**TG 18:2_34:2**

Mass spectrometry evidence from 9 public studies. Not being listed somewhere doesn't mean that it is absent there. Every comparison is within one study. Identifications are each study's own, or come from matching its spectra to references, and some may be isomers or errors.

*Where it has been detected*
- blood plasma (Homo sapiens) | 2 studies
- N/TERT-1 cells (Homo sapiens) | 1 study
- 786-O xenograft tumor (Homo sapiens with Mus musculus) | 1 study
- blood serum (Homo sapiens) | 1 study
- breast cancer cell lines (Homo sapiens) | 1 study
- EO771 cells (Mus musculus) | 1 study
- blubber (Tursiops truncatus) | 1 study

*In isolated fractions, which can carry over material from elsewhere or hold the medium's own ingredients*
- BV-2 cells, culture medium (Mus musculus) | 1 study

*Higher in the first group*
- acute COVID-19 (at hospital admission) vs healthy controls, in EDTA blood plasma of adults: 1.5× (n=28)
- palmitoleic acid (5 µM, 2 days) vs DMSO, in mouse EO771 breast cancer cells: 28× (n=3)